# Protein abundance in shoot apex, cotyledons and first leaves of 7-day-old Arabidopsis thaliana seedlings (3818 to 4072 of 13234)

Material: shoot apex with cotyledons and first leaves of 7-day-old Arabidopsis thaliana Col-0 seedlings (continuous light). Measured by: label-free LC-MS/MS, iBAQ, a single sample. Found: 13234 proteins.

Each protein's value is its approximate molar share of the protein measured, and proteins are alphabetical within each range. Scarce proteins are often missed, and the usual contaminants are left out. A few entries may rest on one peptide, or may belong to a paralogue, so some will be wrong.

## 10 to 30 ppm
Gene name	Protein name
4CLL9	4-coumarate--CoA ligase-like 9
AAE13	Malonate--CoA ligase
ABCB19	ABC transporter B family member 19
ABCB26	ABC transporter B family member 26, chloroplastic
AGD6	Probable ADP-ribosylation factor GTPase-activating protein AGD6
AIG2LB	AIG2-like protein B
ALB4	ALBINO3-like protein 1, chloroplastic
ASB1	Anthranilate synthase beta subunit 1, chloroplastic
At1g01210	DNA-directed RNA polymerase subunit
At1g02870	Nucleolar protein 16
At1g07700	Thioredoxin-like 4, chloroplastic
At1g07750	AT1G07750 protein
At1g10580	Pre-mRNA-processing factor 17
At1g15200	Pinin/SDK/MemA protein domain-containing protein
At1g18250	Thaumatin-like protein
At1g22200	Endoplasmic reticulum vesicle transporter protein
At1g22850	(thale cress) hypothetical protein
AT1G25570	
At1g26761	Arabinanase/levansucrase/invertase
At1g28600	GDSL esterase/lipase At1g28600
At1g29320	At1g29320
At1g29980	Uncharacterized protein T1P2.9
At1g30680	Twinkle homolog protein, chloroplastic/mitochondrial
At1g30820	CTP synthase
At1g33780	Electron transporter, putative (DUF179)
At1g43860	At1g43860
At1g47820	(thale cress) hypothetical protein
At1g48200	At1g48200
At1g48570	RanBP2-type domain-containing protein
At1g53760	(thale cress) hypothetical protein
At1g64880	S5 DRBM domain-containing protein
At1g66940	non-specific serine/threonine protein kinase
At1g71430	Uncharacterized protein
At1g71810	Uncharacterized aarF domain-containing protein kinase At1g71810, chloroplastic
At1g73090	Uncharacterized protein At1g73090
At1g78040	Pollen Ole e 1 allergen and extensin family protein
At1g78260	RNA-binding (RRM/RBD/RNP motifs) family protein
At2g01220	Uncharacterized protein At2g01220
At2g02570	Nucleic acid binding/RNA binding protein
At2g25800	(thale cress) hypothetical protein
At2g31060	Putative GTP-binding protein
At2g35800	EF-hand domain-containing protein
At2g37400	Uncharacterized protein
At2g43180	Phosphoenolpyruvate carboxylase family protein
At2g44230	At2g44230/F4I1.4
At2g46100	(thale cress) hypothetical protein
At3g02220	Small acidic-like protein
At3g03330	AT3g03330/T21P5_25
AT3G13180	
At3g13800	At3g13800
AT3G14900	
At3g15290	(thale cress) hypothetical protein
At3g15980	Coatomer subunit beta'-3
At3g16190	Probable inactive nicotinamidase At3g16190
At3g22210	At3g22210
At3g22860	Eukaryotic translation initiation factor 3 subunit C
AT3G24200	
At3g25680	SLH domain protein
At3g25940	DNA-directed RNA polymerase subunit
At3g26085	CAAX amino terminal protease family protein
At3g26560	Probable pre-mRNA-splicing factor ATP-dependent RNA helicase DEAH5
At3g28270	UPF0496 protein At3g28270
At3g45770	Enoyl-[acyl-carrier-protein] reductase, mitochondrial
At3g47000	Glycosyl hydrolase family protein
At3g48460	GDSL esterase/lipase At3g48460
At3g52170	DNA binding protein
At3g52920	Uncharacterized protein At3g52920
At3g56060	Glucose-methanol-choline oxidoreductase N-terminal domain-containing protein
At3g59650	Large ribosomal subunit protein mL43
At3g62820	Pectinesterase inhibitor domain-containing protein
AT4G02120	
At4g02480	Uncharacterized protein At4g02480
At4g05090	Putative 3'(2'),5'-bisphosphate nucleotidase, mitochondrial
At4g08350	Putative transcription elongation factor SPT5 homolog 1
At4g12300	Cytochrome P450
At4g12340	AT4g12340/T4C9_180
At4g12600	Ribosomal protein L7Ae/L30e/S12e/Gadd45 family protein
At4g14930	(thale cress) hypothetical protein
At4g20840	Berberine bridge enzyme-like 21
AT4G21445	
At4g33120	Uncharacterized protein
At4g33400	Dem-like protein
At4g34215	Probable carbohydrate esterase At4g34215
At4g34290	(thale cress) hypothetical protein
At4g37330	Cytochrome P450 like protein
At5g02740	Uncharacterized protein At5g02740
At5g06360	Ribosome biogenesis protein NSA2 homolog
At5g09310	Probable gamma-secretase subunit PEN-2
At5g11240	Uncharacterized protein At5g11240
AT5G11480	
At5g13560	At5g13560
At5g14170	SWI/SNF complex component SNF12 homolog
At5g14240	Uncharacterized protein At5g14240
At5g15870	glucan endo-1,3-beta-D-glucosidase
At5g16040	At5g16040
AT5G22340	
At5g22480	Zinc finger ZPR1-type domain-containing protein
At5g23575	Uncharacterized protein At5g23575
At5g26880	AGL26
At5g28040	Probable transcription factor At5g28040
At5g35180	ENHANCED DISEASE RESISTANCE protein (DUF1336)
At5g38360	Uncharacterized protein At5g38360
At5g38640	Translation initiation factor eIF2B subunit delta
At5g40190	RNA ligase/cyclic nucleotide phosphodiesterase family protein
At5g41050	(thale cress) hypothetical protein
At5g42570	Endoplasmic reticulum transmembrane protein
At5g44730	(thale cress) hypothetical protein
At5g47570	NADH dehydrogenase [ubiquinone] 1 beta subcomplex subunit 8, mitochondrial
At5g49540	ER membrane protein complex subunit 6
AT5G50310	
At5g51830	Probable fructokinase-7
At5g57950	PDZ domain-containing protein
AT5G57960	
At5g58640	(thale cress) hypothetical protein
At5g62840	Phosphoglycerate mutase family protein
At5g67490	Succinate dehydrogenase assembly factor 4, mitochondrial
ATO	Splicing factor SF3a60 homolog
BAG4	BAG family molecular chaperone regulator 4
BGAL13	Beta-galactosidase 13
BGAL9	Beta-galactosidase 9
BRO1	Vacuolar-sorting protein BRO1
BSK7	Serine/threonine-protein kinase BSK7
CALS9	Callose synthase 9
CCS1	Cytochrome c biogenesis protein CCS1, chloroplastic
CDS5	Phosphatidate cytidylyltransferase 5, chloroplastic
CEL1	Endoglucanase 8
CESA1	Cellulose synthase A catalytic subunit 1 [UDP-forming]
CESA6	Cellulose synthase A catalytic subunit 6 [UDP-forming]
CID11	Polyadenylate-binding protein-interacting protein 11
CIP4.1	
CITRX	Thioredoxin-like protein CITRX, chloroplastic
CLASP	CLIP-associated protein
CLPD	Chaperone protein ClpD, chloroplastic
CLPS3	Protein CLP1 homolog
CNX2	GTP 3',8-cyclase, mitochondrial
COG0212	5-formyltetrahydrofolate cyclo-ligase-like protein COG0212
COG5	Conserved oligomeric Golgi complex subunit 5
CSLB4	Cellulose synthase-like protein B4
CYP40	Peptidyl-prolyl cis-trans isomerase CYP40
CYP71B26	Cytochrome P450 71B26
CYP86A8	Cytochrome P450 86A8
DEGP9	Protease Do-like 9
DEX1	Protein DEFECTIVE IN EXINE FORMATION 1
DGD2	Digalactosyldiacylglycerol synthase 2, chloroplastic
DRMH1	Dormancy-associated protein homolog 1
DRP2A	Dynamin-2A
ECH	Golgi apparatus membrane protein-like protein ECHIDNA
EMB2001	GTP-binding protein At2g22870
ERD3	Probable methyltransferase PMT21
ERDJ2B	DnaJ protein ERDJ2B
EXA1	Protein ESSENTIAL FOR POTEXVIRUS ACCUMULATION 1
EXO70A1	Exocyst complex component EXO70A1
EXO84B	Exocyst complex component EXO84B
FAHD1	Oxaloacetate tautomerase FAHD1, mitochondrial
FIB2	rRNA 2'-O-methyltransferase fibrillarin 2
FIP37	FKBP12-interacting protein of 37 kDa
FIS1A	Mitochondrial fission 1 protein A
FLA18	Fasciclin-like arabinogalactan protein 18
FOLD1	Bifunctional protein FolD 1, mitochondrial
GASA14	Gibberellin-regulated protein 14
GB210	Nuclear pore complex protein GP210
GEM	GLABRA2 expression modulator
GGP3	Gamma-glutamyl peptidase 3
GGPPS9	Geranylgeranyl pyrophosphate synthase 9, chloroplastic
GPX3	Probable glutathione peroxidase 3, mitochondrial
GPX8	Probable glutathione peroxidase 8
HEN2	DExH-box ATP-dependent RNA helicase DExH10
HPD	4-hydroxyphenylpyruvate dioxygenase
HSBP	Heat shock factor-binding protein
ICP55	Intermediate cleaving peptidase 55, mitochondrial
ILL1	IAA-amino acid hydrolase ILR1-like 1
IQD28	Protein IQ-DOMAIN 28
JAL4	Jacalin-related lectin 4
JAR1	Jasmonoyl--L-amino acid synthetase JAR1
JJJ1	DNAJ protein JJJ1 homolog
KIN14B	Kinesin-like protein KIN-14B
KING1	SNF1-related protein kinase regulatory subunit gamma-1
LACS7	Long chain acyl-CoA synthetase 7, peroxisomal
LCKB2	Sphingoid long-chain bases kinase 2, mitochondrial
LCMT1	Leucine carboxyl methyltransferase 1 homolog
LIG1	DNA ligase 1
LPCAT1	Lysophospholipid acyltransferase 1
LRR-RLK	Probable leucine-rich repeat receptor-like serine/threonine-protein kinase At3g14840
LTPG13	Non-specific lipid transfer protein GPI-anchored 13
MAPDA	N6-mAMP deaminase
MEBL	Membrane protein of ER body-like protein
MES14	Putative methylesterase 14, chloroplastic
NANA	Aspartic proteinase NANA, chloroplast
NHL10	NDR1/HIN1-like protein 10
NIFU3	NifU-like protein 3, chloroplastic
NRP2	NAP1-related protein 2
NRPB1	DNA-directed RNA polymerase II subunit RPB1
NRPB10	DNA-directed RNA polymerases II, IV and V subunit 10
NUDT19	Nudix hydrolase 19, chloroplastic
OTU1	OVARIAN TUMOR DOMAIN-containing deubiquitinating enzyme 1
P4H7	Probable prolyl 4-hydroxylase 7
PAP12	Fe(3+)-Zn(2+) purple acid phosphatase 12
PDR2	Probable manganese-transporting ATPase PDR2
PER67	Peroxidase 67
PES	Pescadillo homolog
PFD4	Prefoldin subunit 4
PHT4;4	Ascorbate transporter, chloroplastic
PRDA1	Protein PEP-RELATED DEVELOPMENT ARRESTED 1, chloroplastic
PRS3	Ribose-phosphate pyrophosphokinase 3, chloroplastic
PUX5	Plant UBX domain-containing protein 5
RABA1A	Ras-related protein RABA1a
RABA5B	Ras-related protein RABA5b
RABE1A	Ras-related protein RABE1a
RAD52-1	DNA repair RAD52-like protein 1, mitochondrial
RAF24	RAF-like serine/threonine-protein kinase 24
RFC4	Replication factor C subunit 4
RH14	DEAD-box ATP-dependent RNA helicase 14
RH20	DEAD-box ATP-dependent RNA helicase 20
RH40	DEAD-box ATP-dependent RNA helicase 40
RNS2	Ribonuclease 2
RPL2-N	Large ribosomal subunit protein uL2mz, N-terminal part
RPS17C	Small ribosomal subunit protein eS17x
RPS5B	Small ribosomal subunit protein uS7y
RPS7	Small ribosomal subunit protein uS7m
RS2Z33	Serine/arginine-rich splicing factor RS2Z33
SAE2	SUMO-activating enzyme subunit 2
SAT3	Serine acetyltransferase 3, mitochondrial
SCAMP4	Secretory carrier-associated membrane protein 4
SDR2b	Short-chain dehydrogenase/reductase 2b
SEC15B	Exocyst complex component SEC15B
SMU1	Suppressor of mec-8 and unc-52 protein homolog 1
SNAT2	GCN5-related N-acetyltransferase 1, chloroplastic
SSL3	Protein STRICTOSIDINE SYNTHASE-LIKE 3
SYP121	Syntaxin-121
SYP32	Syntaxin-32
TDX	TPR repeat-containing thioredoxin TDX
TET7	Tetraspanin-7
TFCA	Tubulin-folding cofactor A
TFIIS	Transcription elongation factor TFIIS
TIM8	Mitochondrial import inner membrane translocase subunit TIM8
TKL-2	Transketolase-2, chloroplastic
TOC132	Translocase of chloroplast 132, chloroplastic
TOL2	TOM1-like protein 2
TOM6	Mitochondrial import receptor subunit TOM6 homolog
TRZ4	tRNAse Z TRZ4, mitochondrial
UBC28	Ubiquitin-conjugating enzyme E2 28
UBL5	Ubiquitin-like protein 5
UGGT	UDP-glucose:glycoprotein glucosyltransferase
UGT72B3	UDP-glycosyltransferase 72B3
UGT76C2	UDP-glycosyltransferase 76C2
UGT76C5	UDP-glycosyltransferase 76C5
UGT84A2	UDP-glycosyltransferase 84A2
VPS11	Vacuolar protein-sorting-associated protein 11 homolog
VPS26A	Vacuolar protein sorting-associated protein 26A
VPS53	Vacuolar protein sorting-associated protein 53 A
WCRKC1	Thioredoxin-like 3-1, chloroplastic
WDR5A	COMPASS-like H3K4 histone methylase component WDR5A
WHY2	Single-stranded DNA-binding protein WHY2, mitochondrial
XCT	Protein XAP5 CIRCADIAN TIMEKEEPER
XXT2	Xyloglucan 6-xylosyltransferase 2